## Metabolites in developing seeds of the grain faba bean QiDou No.2 at 30 days after anthesis (positive-ion LC-MS)

Fresh seeds of the grain faba bean (Vicia faba) cultivar QiDou No.2 were collected 30 days after flowering, during seed filling. Metabolites were extracted in methanol–water and profiled by untargeted reverse-phase LC-MS in positive-ion mode.

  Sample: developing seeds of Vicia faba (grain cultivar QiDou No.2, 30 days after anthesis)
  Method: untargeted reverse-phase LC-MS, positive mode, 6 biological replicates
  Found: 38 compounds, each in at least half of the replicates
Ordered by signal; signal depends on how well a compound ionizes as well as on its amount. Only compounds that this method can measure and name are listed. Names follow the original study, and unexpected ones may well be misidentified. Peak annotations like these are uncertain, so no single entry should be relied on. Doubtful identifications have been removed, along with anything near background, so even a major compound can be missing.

Sucrose; Choline; Glutathione disulfide; Glutamine; LPC 18:2; Procyanidin B2; Arginine; Epicatechin; Phenylalanine; Betaine; Citric acid; Valine; 5'-Methylthioadenosine; DG 18:3_18:3; Lysine; DG 18:2_18:3; Argininosuccinic acid; Gallocatechin; Guanosine; Isoquercitrin; LPE 16:0; ADP; S-Adenosylmethionine; Phosphocholine; Glycerophosphocholine; Pantothenic acid; Hypoxanthine; Glu-Ala; Uracil; Cytidine.
CMP; Astragalin; Xanthine; 1-Pyrroline-5-carboxylic acid; Ornithine; gamma-Glu-Leu; CDP-choline; Spermine.

Sucrose, the sugar imported into filling seeds, heads the list, followed by choline and glutathione disulfide. Part of the glutathione disulfide may have formed by oxidation during extraction. The flavan-3-ol epicatechin and the flavan-3-ol dimer procyanidin B2 are prominent.